Title: TG O-56:5

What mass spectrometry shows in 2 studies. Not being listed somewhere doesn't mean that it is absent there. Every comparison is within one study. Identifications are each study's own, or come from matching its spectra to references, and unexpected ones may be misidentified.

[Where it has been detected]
* breast milk (Homo sapiens) — 1 study
* ovary (Mytilus edulis) — 1 study
* testis (Mytilus edulis) — 1 study

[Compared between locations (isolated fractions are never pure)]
* ovary vs testis [Mytilus edulis]: 4.1× higher (n=43)